UDP-glucose

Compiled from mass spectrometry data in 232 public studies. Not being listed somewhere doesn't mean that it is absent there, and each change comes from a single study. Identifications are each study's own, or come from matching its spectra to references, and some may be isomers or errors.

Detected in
* liver (Mus musculus); 21 studies
* blood (Homo sapiens); 7 studies
* heart (Mus musculus); 4 studies
* bone marrow-derived macrophages (Mus musculus); 4 studies
* brain (Mus musculus); 4 studies
* cultured cells (Salmonella enterica); 4 studies
* cultured cells (Schizosaccharomyces pombe); 4 studies
* cultured cells (Escherichia coli); 3 studies
* red blood cells (Homo sapiens); 3 studies
* longissimus dorsi muscle (Ovis aries); 3 studies
* leaf (Camellia sinensis); 2 studies
* cultured cells (Chlamydomonas reinhardtii); 2 studies
* MDA-MB-231 cells (Homo sapiens); 2 studies
* U2OS cells (Homo sapiens); 2 studies
* blood plasma (Homo sapiens); 2 studies
* cultured cells (Komagataella phaffii); 2 studies
* bone marrow-derived dendritic cells (Mus musculus); 2 studies
* feces (Mus musculus); 2 studies
* lung (Mus musculus); 2 studies
* RAW264.7 cells (Mus musculus); 2 studies
* hippocampus (Mus musculus); 2 studies
* skeletal muscle (Mus musculus); 2 studies
* liver tumor (Mus musculus); 2 studies
* cerebral cortex (Mus musculus); 2 studies
* quadriceps muscle (Mus musculus); 2 studies
* cultured cells (Saccharomyces cerevisiae); 2 studies
* cultured cells (Staphylococcus aureus); 2 studies
* bloodstream form (Trypanosoma brucei); 2 studies
* leaf (Vitis vinifera); 2 studies
* salivary gland (Aedes aegypti); 1 study
* cultured cells (Aeromonas veronii); 1 study
* skin (Anas platyrhynchos); 1 study
* embryo (Anopheles gambiae); 1 study
* hindgut (Apis mellifera); 1 study
* leaf (Avena sativa); 1 study
* coelomic fluid (Azumapecten farreri); 1 study
* taproot (Beta vulgaris); 1 study
* midgut (Bombyx mori); 1 study
* Malpighian tubules (Bombyx mori); 1 study
* jejunum (Bos grunniens); 1 study
* jejunum (Bos grunniens with Escherichia coli); 1 study
* jejunum (Bos grunniens with Escherichia coli with Pediococcus pentosaceus); 1 study
* young adult (Caenorhabditis elegans); 1 study
* cultured cells (Candida glabrata); 1 study
* liver (Capra hircus); 1 study
* milk (Capra hircus); 1 study
* ovary (Capra hircus); 1 study
* shoot apical meristem (Carica papaya); 1 study
* cultured cells (Chaetoceros affinis); 1 study
* cultured cells (Chlorella sp.); 1 study
* Vero cells (Chlorocebus aethiops); 1 study
* cultured cells (Chromochloris zofingiensis); 1 study
* cultured cells (Comamonas testosteroni); 1 study
* sperm (Crassostrea gigas); 1 study
* oocytes (Crassostrea gigas); 1 study
* needle (Cryptomeria fortunei); 1 study
* hindgut (Cyprinus carpio); 1 study
* hindgut (Cyprinus carpio with Aeromonas hydrophila); 1 study
* intestinal contents (Cyprinus carpio); 1 study
* larva (Danio rerio); 1 study
* bulbil (Dioscorea polystachya); 1 study
* hemolymph (Drosophila melanogaster); 1 study
* brain (Eleutheronema tetradactylum); 1 study
* cultured cells (Enterococcus faecalis); 1 study
* epidermis (Epinephelus fuscoguttatus x Epinephelus lanceolatus); 1 study
* milk (Equus caballus); 1 study
* hepatopancreas (Eriocheir sinensis); 1 study
* cultured cells (Fistulifera pelliculosa); 1 study
* fruit (Fragaria × ananassa); 1 study
* mycelium (Fusarium oxysporum); 1 study
* cecum (Gallus gallus); 1 study
* liver (Gallus gallus); 1 study
* mycelium (Glomerella cingulata); 1 study
* root (Glycine max); 1 study
* SiHa cells (Homo sapiens); 1 study
* HEK293 cells (Homo sapiens); 1 study
* HONE-1 cells (Homo sapiens); 1 study
* HCCLM3 cells (Homo sapiens); 1 study
* HepG2 cells (Homo sapiens); 1 study
* brain organoids (Homo sapiens); 1 study
* HCT116 cells (Homo sapiens); 1 study
* H1792 cells (Homo sapiens); 1 study
* engineered heart tissue (Homo sapiens); 1 study
* dried blood spot (Homo sapiens); 1 study
* diabetic foot ulcer (Homo sapiens with Staphylococcus aureus); 1 study
* AGS cells (Homo sapiens); 1 study
* monocytes (Homo sapiens); 1 study
* CD14+ monocytes (Homo sapiens); 1 study
* A549 cells (Homo sapiens); 1 study
* A549 cells (Homo sapiens with Alphainfluenzavirus influenzae); 1 study
* pluripotent stem cells (Homo sapiens); 1 study
* definitive endoderm (Homo sapiens); 1 study
* Hep3B cells (Homo sapiens); 1 study
* podocytes (Homo sapiens); 1 study
* SH-SY5Y cells (Homo sapiens); 1 study
* iPSC-derived neurons (Homo sapiens); 1 study
* breast (Homo sapiens); 1 study
* bronchial epithelial lining fluid (Homo sapiens); 1 study
* Ramos cells (Homo sapiens); 1 study
* saliva (Homo sapiens); 1 study
* B cells (Homo sapiens with Human gammaherpesvirus 4); 1 study
* breast milk (Homo sapiens); 1 study
* PC-3M cells (Homo sapiens); 1 study
* Calu-3 cells (Homo sapiens); 1 study
* HEK293T cells (Homo sapiens); 1 study
* patient-derived xenograft tumor (Homo sapiens with Mus musculus); 1 study
* breast tumor (Homo sapiens); 1 study
* MIA PaCa-2 cells (Homo sapiens); 1 study
* SCC13 cells (Homo sapiens); 1 study
* semen (Homo sapiens); 1 study
* MCF-7 cells (Homo sapiens); 1 study
* glioblastoma xenograft (Homo sapiens with Mus musculus); 1 study
* H9 embryonic stem cells (Homo sapiens); 1 study
* ascending aorta (Homo sapiens); 1 study
* colorectum (Homo sapiens); 1 study
* THP-1 cells (Homo sapiens); 1 study
* pancreas (Homo sapiens); 1 study
* Panc 10.05 cells (Homo sapiens); 1 study
* ISE6 cells (Ixodes scapularis); 1 study
* ISE6 cells (Ixodes scapularis with Borrelia burgdorferi); 1 study
* cultured cells (Klebsiella pneumoniae); 1 study
* bud (Lycium barbarum); 1 study
* anterior insular cortex (Macaca fascicularis); 1 study
* parietal cortex (Macaca fascicularis); 1 study
* primary visual cortex (Macaca fascicularis); 1 study
* root (Monochasma savatieri); 1 study
* chondrocytes (Mus musculus); 1 study
* blood (Mus musculus); 1 study
* dorsal skin (Mus musculus); 1 study
* C2C12 cells (Mus musculus); 1 study
* femur (Mus musculus); 1 study
* heart left ventricle (Mus musculus); 1 study
* hepatocellular carcinoma (Mus musculus); 1 study
* tumor-associated macrophages (Mus musculus); 1 study
* colon (Mus musculus); 1 study
* 4T1 tumor (Mus musculus); 1 study
* KPC cells (Mus musculus); 1 study
* MSIE cells (Mus musculus); 1 study
* gastrocnemius muscle (Mus musculus); 1 study
* MC3T3-E1 cells (Mus musculus); 1 study
* blood serum (Mus musculus); 1 study
* cecal contents (Mus musculus); 1 study
* J2 macrophages (Mus musculus); 1 study
* J2 macrophages (Mus musculus with Cowpox virus); 1 study
* intestinal contents (Mus musculus); 1 study
* intestinal contents (Mus musculus with Escherichia coli); 1 study
* stomach (Mus musculus); 1 study
* lens (Mus musculus); 1 study
* lens fiber cells (Mus musculus); 1 study
* epididymal white adipose tissue (Mus musculus); 1 study
* visceral white adipose tissue (Mus musculus); 1 study
* embryonic stem cells (Mus musculus); 1 study
* prostate (Mus musculus); 1 study
* placenta (Mus musculus); 1 study
* entorhinal cortex (Mus musculus); 1 study
* primary visual cortex (Mus musculus); 1 study
* embryonic fibroblasts (Mus musculus); 1 study
* testis (Mus musculus); 1 study
* peritoneal macrophages (Mus musculus); 1 study
* macrophages (Mus musculus); 1 study
* striatum (Mus musculus); 1 study
* cultured cells (Mycobacterium tuberculosis); 1 study
* milk (Ovis aries); 1 study
* rhizome (Paris polyphylla); 1 study
* cultured cells (Pasteurella multocida); 1 study
* gill (Penaeus vannamei); 1 study
* leaf (Piper sarmentosum); 1 study
* flower (Piper sarmentosum); 1 study
* fruit (Piper sarmentosum); 1 study
* root (Piper sarmentosum); 1 study
* stem (Piper sarmentosum); 1 study
* cultured cells (Prymnesium polylepis); 1 study
* cultured cells (Pseudomonas aeruginosa); 1 study
* brain (Rattus norvegicus); 1 study
* liver (Rattus norvegicus); 1 study
* colon (Rattus norvegicus); 1 study
* kidney (Rattus norvegicus); 1 study
* INS-1 cells (Rattus norvegicus); 1 study
* NRK-49F cells (Rattus norvegicus); 1 study
* liver (Silurus meridionalis); 1 study
* leaf (Solanum habrochaites); 1 study
* glandular trichome (Solanum habrochaites); 1 study
* leaf (Solanum lycopersicum); 1 study
* glandular trichome (Solanum lycopersicum); 1 study
* leaf (Solanum tuberosum); 1 study
* shoot (Solanum tuberosum); 1 study
* biofilm (Streptococcus mutans); 1 study
* cultured cells (Streptococcus pneumoniae); 1 study
* cultured cells (Streptomyces coelicolor); 1 study
* cultured cells (Sulfitobacter sp.); 1 study
* jejunum (Sus scrofa); 1 study
* heart (Sus scrofa); 1 study
* milk (Sus scrofa); 1 study
* pupa (Telenomus remus); 1 study
* cultured cells (Thalassiosira pseudonana); 1 study
* bark (Ulmus parvifolia); 1 study
* seed (Ulmus parvifolia); 1 study
* cane (Vitis vinifera); 1 study
* cultured cells (Yarrowia lipolytica); 1 study
* leaf (Zea mays); 1 study
* pasture forage (microbial community); 1 study
* cultured cells (microbial community); 1 study
* supragingival dental plaque (microbial community with Homo sapiens); 1 study

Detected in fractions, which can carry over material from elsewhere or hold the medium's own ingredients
* cultured cells, culture medium (Akkermansia muciniphila); 1 study
* cultured cells, extracellular vesicles (Alicyclobacillus acidoterrestris); 1 study
* flower, culture medium (Dendrobium officinale); 1 study
* cultured cells, outer membrane vesicles (Escherichia coli); 1 study
* red blood cells, erythrocytes (Homo sapiens); 1 study
* SNU-368 cells, cytosol (Homo sapiens); 1 study
* cultured cells, culture medium (Lacticaseibacillus rhamnosus); 1 study
* cultured cells, outer membrane vesicles (Lactococcus lactis); 1 study
* cultured cells, culture medium (Limosilactobacillus fermentum); 1 study
* cultured cells, culture medium (Rhizopus microsporus); 1 study

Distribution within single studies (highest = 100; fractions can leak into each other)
* Homo sapiens: red blood cells 100, blood 67, blood plasma 5
* Homo sapiens: red blood cells 100, blood 77, blood plasma 3

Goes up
* cultured bloodstream-form Trypanosoma brucei Lister 427 cells; acoziborole vs untreated, wild-type cells: 1.6× (n=4)
* bone marrow-derived macrophages from male C57BL/6 mice, differentiated with L929-conditioned medium; LPS (6 h) vs unstimulated: 2.1× (n=4)
* bone marrow-derived macrophages from male C57BL/6 mice, differentiated with L929-conditioned medium; LPS (6 h) vs none, both IFN-γ-primed: 2.1× (n=4)
* bone marrow-derived macrophages of C57BL/6J mice; M-CSF vs GM-CSF differentiation (7 days): 8.9× (n=6)
* breast tissue from women with hormone receptor-positive invasive breast cancer; tumour vs adjacent normal tissue, patients over 65: 5.4× (n=9)
* bulbils of field-grown Tiegun yam (Dioscorea polystachya); expansion stage (115 days) vs initiation stage (70 days): 11× (n=6)
* Chlamydomonas reinhardtii cells; vip1-1 mutant vs wild type, both after 14-day nutrient starvation: 4× (n=5)
* Chlamydomonas reinhardtii cells; high light vs normal light, wild type: 1.8× (n=4)
* Chlamydomonas reinhardtii cells; high light vs normal light, vip1-1 mutant: 8.8× (n=4)
* Chlamydomonas reinhardtii cells; vip1-1 mutant vs wild type, both under high light: 2.4× (n=4)
* Streptococcus pneumoniae D39 cells grown in chemically defined medium; spxB mutant vs wild type: 4.4× (n=6)
* Streptococcus pneumoniae D39 cells grown in chemically defined medium; spxB lctO double mutant vs wild type: 2.9× (n=6)
* cells of the diatom Navicula (Fistulifera) pelliculosa CCMP 543 filtered from exponential-phase cultures; saturating light vs low light, both cobalamin replete: 2.9× (n=3)
* embryos of developing Juglans mandshurica fruit; 50 vs 30 days after pollination: 3.7× (n=3)
* immortalized mouse J2 macrophages; cowpox virus infection (MOI 0.5, 24 h) vs uninfected: 1.6× (n=6)
* lenses of wild-type C57BL/6J mice; postnatal day 3 vs embryonic day 18: 1.7× (n=4)
* liver of C57BL/6 mice; postnatal day 56 vs postnatal day 21, vehicle-treated: 2.3× (n=6)
* immortalized mouse small intestinal epithelial (MSIE) cells; 2 mM butyrate (2 days) vs untreated: 1.7× (n=4)
* natural mixed forage grasses from Qinghai alpine pasture; saline-alkali pasture vs non-saline pasture: 2.7× (n=6)
* human PC-3M prostate cancer cells; KMT9α siRNA knockdown vs control siRNA (72 h): 3.9× (n=6)
* cytosolic fraction of human SNU-368 hepatocellular carcinoma cells; TFAM knockdown vs control: 2.5× (n=6)
* gastric tissue of H. pylori-infected C57BL/6 mice; Cth knockout vs wild type, both H. pylori-infected: 1.8× (n=8)

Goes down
* cultured bloodstream-form Trypanosoma brucei Lister 427 cells; acoziborole-resistant vs wild type, both with acoziborole: 1.9× (n=4)
* brain of rats; middle cerebral artery occlusion stroke vs sham surgery: 8.5× (n=6)
* brain tissue (cerebellum and olfactory bulbs removed) of mice; lethal-dose etomidate vs control: 1.8× (n=5)
* bulbils of field-grown Tiegun yam (Dioscorea polystachya); maturation stage (about 175-180 days) vs expansion stage (115 days): 2.4× (n=6)
* myotubes differentiated in culture from mouse C2C12 myoblasts; 200 µM resveratrol (4 h) vs untreated: 2.1× (n=3)
* Chlamydomonas reinhardtii cells; 14-day nutrient starvation vs 24 h growth, wild type: 2.4× (n=5)
* conditioned MRS culture medium of Limosilactobacillus fermentum strain M5e grown anaerobically; 6400 µmol/L uric acid (48 h) vs plain MRS medium: 3.9× (n=3)
* conditioned MRS medium of Lacticaseibacillus rhamnosus M2b cultures; uric acid (6400 µmol/L, 48 h) vs MRS medium alone: 5.3× (n=6)
* Chlamydomonas reinhardtii cells; vip1-1 mutant vs wild type, normal light: 1.9× (n=4)
* cultured cells of the haptophyte Prymnesium (Chrysochromulina) polylepis CCMP1757; phosphorus stress vs nutrient replete: 5.5× (n=3)
* Schizosaccharomyces pombe 972 h- cells grown in EMM2 minimal medium; 0% glucose (fasting) vs 2% glucose: 7700× (n=3)
* Schizosaccharomyces pombe 972 h- cells grown in EMM2 minimal medium; 0.03% glucose vs 2% glucose: 1.6× (n=3)
* Streptococcus pneumoniae D39 cells grown in chemically defined medium; manganese stress vs untreated: 1.7× (n=6)
* Streptococcus pneumoniae D39 cells grown in chemically defined medium; zinc stress vs untreated: 4.7× (n=6)
* Escherichia coli K-12 cells grown in shake flasks; stationary phase (1 d) vs exponential phase, on glucose: 160× (n=3)
* Escherichia coli K-12 cells grown in shake flasks; stationary phase (3 d) vs exponential phase, on glucose: 460× (n=3)
* wild-type Schizosaccharomyces pombe 972 h- cells grown in EMM2 medium; 60 min nitrogen starvation vs before starvation: 1.9× (n=3)
* cells of the diatom Navicula (Fistulifera) pelliculosa CCMP 543 filtered from exponential-phase cultures; cobalamin limitation vs cobalamin replete, both at saturating light: 3.1× (n=3)
* definitive endoderm cells differentiated from human pluripotent stem cells vs human pluripotent stem cells; definitive endoderm vs pluripotent stem cells, wild type: 2.9× (n=8)
* embryos of developing Juglans mandshurica fruit; 90 vs 30 days after pollination: 4.2× (n=3)
* immortalized mouse embryonic fibroblasts (Pkm2 floxed, Cre-ER); Pkm2 knockout (4-hydroxytamoxifen-induced Cre-ER) vs wild type: 2.5× (n=4)
* feces of mice; control purified diet vs chow: 4.9× (n=5)
* hearts of mice; cardiomyocyte-specific Zeb1 knockout vs Zeb1 fl/fl littermates: 17× (n=6)
* left ventricular myocardium of male C57BL/6J mice; myocardial ischemia-reperfusion (infarct border zone) vs sham: 4.4× (n=8)
* human Hep-G2 hepatoblastoma cells; phenanthrene-9,10-dione (2 h) vs DMSO vehicle: 4.7× (n=4)
* human Hep-G2 hepatoblastoma cells; FCCP (2 h) vs DMSO vehicle: 3× (n=4)
* human Hep-G2 hepatoblastoma cells; menadione (2 h) vs DMSO vehicle: 4.9× (n=4)
* human Hep-G2 hepatoblastoma cells; antimycin A (2 h) vs DMSO vehicle: 4.7× (n=4)
* liver of male ICR mice; tetracycline vs saline: 2.7× (n=7)
* right hepatic lobe of mice; lethal-dose etomidate vs control: 3.2× (n=5)
* liver of mice; Hypsizygus marmoreus intervention vs none, both on a high-fat diet: 2.6× (n=5)
* kernels of Chinese chestnut (Castanea mollissima) nuts stored at 2 °C; 6 months vs 0 months of storage at 2 °C, cultivar Yanlong: 3.9× (n=3)
* kernels of Chinese chestnut (Castanea mollissima) nuts stored at 2 °C; browning-resistant Yanshanzaofeng vs browning-susceptible Yanlong, at harvest: 1.8× (n=3)
* xenografts in Swiss nude mice of an IACS-010759-responsive patient-derived ER+ breast cancer bone metastasis model; IACS-010759 vs untreated, IACS-responsive PDX: 2.4× (n=5)
* dorsolateral prostate lobes of 24-week-old FVB mice; Hi-MYC vs wild type, both on control diet: 2.1× (n=6)
* skin of female Yulin black duck embryos; embryonic day 21 vs embryonic day 15: 5.9× (n=6)
* skin of female Yulin black duck embryos; embryonic day 27 vs embryonic day 21: 44× (n=6)
* mitochondria isolated from human SNU-368 hepatocellular carcinoma cells; TFAM knockdown vs control: 4.6× (n=6)
* taproots of greenhouse-grown sugarbeet (Beta vulgaris) plants; 120 d storage at 5 °C vs at harvest: 2.3× (n=6)
* taproots of greenhouse-grown sugarbeet (Beta vulgaris) plants; 40 d storage at 12 °C vs at harvest: 2.4× (n=6)
* taproots of greenhouse-grown sugarbeet (Beta vulgaris) plants; 120 d storage at 12 °C vs at harvest: 3.6× (n=6)

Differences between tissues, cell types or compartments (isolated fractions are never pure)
* Homo sapiens; plasma vs whole blood: 28× lower (n=4)
* Mus musculus; liver vs dorsal skin, both after ethanol alone: 7.4× higher (n=3)
* Homo sapiens; red blood cells vs plasma, after 10 h fasting: 23× higher (n=4)
* Homo sapiens; red blood cells vs plasma: 9.8× higher (n=3)
* Homo sapiens; red blood cell fraction vs plasma: 35× higher (n=4)